# Small molecules in mouse liver (Kunming mice, positive-mode LC-MS)

Livers came from 8-week-old Kunming mice that were kept at 22 °C and given saline by gavage daily for a week, as controls in a heat-stress study. The mice were fasted before being killed under isoflurane anaesthesia. Methanol extracts were surveyed by untargeted reverse-phase LC-MS/MS in positive ion mode.

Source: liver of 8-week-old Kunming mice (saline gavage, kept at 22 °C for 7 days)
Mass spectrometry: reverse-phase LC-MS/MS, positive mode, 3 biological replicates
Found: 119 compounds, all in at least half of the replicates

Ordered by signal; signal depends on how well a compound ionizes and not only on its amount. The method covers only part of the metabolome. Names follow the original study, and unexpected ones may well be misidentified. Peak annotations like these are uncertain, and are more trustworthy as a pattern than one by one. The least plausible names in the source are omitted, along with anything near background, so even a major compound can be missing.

Nicotinamide
Glutathione
Betaine
Hypoxanthine
Phenylalanine
Xanthine
Glutamine
Tryptophan
Tyrosine
LPC 22:6
Carnitine
Proline
Inosine
Methionine
AMP
Creatine
Lysine
Glutamic acid
Valine
Uracil
Pantothenic acid
Glutathione disulfide
LPE 22:6
Choline
Urocanic acid
Histidine
Ornithine
Threonine
GMP
ADP-ribose
Glucose 1-phosphate
gamma-Glu-Cys
Adenosine
Ergothioneine
SM 34:1;O2
Hydroxyproline
Ala-Lys
Gly-Leu
2-Aminoadipic acid
4-Guanidinobutanoic acid
Glucose
Cysteine-glutathione disulfide
gamma-Glu-Leu
CDP-choline
Ala-Gln
UDP
Uric acid
N1-Methyl-4-pyridone-3-carboxamide
MG 18:1
Val-Pro
N-Acetylglucosamine
Ascorbic acid
Gly-Phe
PC 16:0_16:0
Dephospho-CoA
Ala-Ile
Phosphoethanolamine
N-Acetylglutamic acid
UDP-N-acetylglucosamine
UMP
gamma-Glu-Glu
Thiamine
Ala-Ala
Riboflavin
Saccharopine
Dimethylarginine
IMP
CMP
Gly-Pro
5-Methyltetrahydrofolic acid
Adrenic acid
S-Adenosylmethionine
Citrulline
Glu-Gln
PE 18:2_18:2
3-Hydroxy-3-methylglutaric acid
N6,N6,N6-Trimethyllysine
NAD+
PC 18:0_20:5
Pyridoxal 5'-phosphate
CAR 2:0
Val-Phe
S-Lactoylglutathione
N-Acetylneuraminic acid
CAR 20:4
Hypotaurine
Gly-Tyr
4-Acetamidobutanoic acid
4-Pyridoxic acid
Asp-Phe
Creatinine
1-Methylhistidine
Spermine
5'-Methylthioadenosine
FAD
Allantoin
Leu-Ala
CAR 18:2
gamma-Glu-Tyr
Daidzein
CAR 18:1
Arginine
Ribulose 5-phosphate
Thiamine monophosphate
Phenylacetylglycine
Argininosuccinic acid
Corticosterone
FMN
Cytidine
CAR 3:0
Carnosine
1-Methyladenosine
Biotin
2-Hydroxy-3-methylbutyric acid
Sedoheptulose 7-phosphate
CAR 6:0
Xanthurenic acid
CAR 16:1
Palmitoylethanolamide

Nicotinamide and glutathione lead the list, followed by betaine, the purine breakdown products hypoxanthine and xanthine, and free amino acids. Urea-cycle intermediates such as ornithine, citrulline and argininosuccinic acid are detected, as befits liver. Daidzein most likely comes from soy in the chow.